== Metabolites of Aspergillus fumigatus wild-type mycelium (strain B5233), positive-ion LC-MS ==

Mycelium of the clinical Aspergillus fumigatus isolate B5233 was grown for 24 hours, pelleted, snap-frozen and extracted with cold methanol for untargeted LC-MS in positive-ion mode. This wild-type strain produces gliotoxin, a sulfur-bridged diketopiperazine toxin that dampens host immune cells and is made by the gli gene cluster, including the peptide synthetase gene gliP.

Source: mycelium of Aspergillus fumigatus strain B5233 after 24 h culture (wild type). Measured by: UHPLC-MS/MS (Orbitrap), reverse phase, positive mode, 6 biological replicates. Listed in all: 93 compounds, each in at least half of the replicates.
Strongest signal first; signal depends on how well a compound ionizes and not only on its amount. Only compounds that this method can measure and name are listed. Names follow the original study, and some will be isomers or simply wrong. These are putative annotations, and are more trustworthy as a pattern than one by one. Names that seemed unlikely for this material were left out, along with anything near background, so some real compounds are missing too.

1. Arginine
2. Phenylalanine
3. Tyrosine
4. Betaine
5. Glutamic acid
6. Glutathione disulfide
7. Glutamine
8. Nicotinic acid
9. Tryptophan
10. Proline
11. Ergothioneine
12. Lysine
13. Choline
14. LPC 16:0
15. Glu-Gln
16. Leu-Pro
17. Ala-Pro
18. CAR 2:0
19. Inosine
20. Xanthine
21. Val-Pro
22. Argininosuccinic acid
23. Pyroglutamic acid
24. Nicotinamide
25. Carnitine
26. MG 18:0
27. gamma-Glu-Leu
28. N-Acetylglucosamine
29. Phytosphingosine
30. Ala-Ile
31. MG 18:1
32. Thr-Leu
33. Gly-Pro
34. Cytosine
35. Spermidine
36. Leu-Ala
37. Sphinganine
38. Val-Ser
39. Gly-Tyr
40. Ala-Tyr
41. LPE 18:2
42. UMP
43. Gly-Val
44. GABA
45. CMP
46. Saccharopine
47. gamma-Glu-Glu
48. IMP
49. Ala-Leu
50. GMP
51. S-Adenosylhomocysteine
52. N6,N6,N6-Trimethyllysine
53. Pyridoxine
54. Asp-Glu
55. Ala-Gln
56. Citrulline
57. MG 16:0
58. Tyr-Ala
59. Histidine
60. LPE 18:0
61. Methionine sulfoxide
62. Riboflavin
63. Deoxyguanosine
64. Phe-Phe
65. LPE 16:1
66. Pyridoxal 5'-phosphate
67. Ala-Lys
68. PC 18:2_18:3
69. Glucosamine
70. UDP
71. gamma-Glu-Met
72. N-Acetylglucosamine 1-phosphate
73. 1-Methyladenosine
74. 5'-Methylthioadenosine
75. Cytidine
76. CDP-choline
77. gamma-Glu-Cys
78. gamma-Glu-Tyr
79. PE 18:2_18:2
80. dAMP
81. Pantetheine
82. Biotin
83. cAMP
84. ADP
85. GDP
86. Histidinol
87. dUMP
88. Fumaric acid
89. Gluconic acid
90. Phosphoenolpyruvic acid
91. NMN
92. Deoxyadenosine
93. Pro-Leu

Free amino acids dominate, with arginine first, and the arginine-pathway intermediates argininosuccinic acid and citrulline are also detected. The sulfur antioxidants ergothioneine, which fungi synthesize, and glutathione disulfide rank high, though some of the disulfide may come from oxidation of glutathione during extraction. Many short dipeptides and gamma-glutamyl peptides are present as well.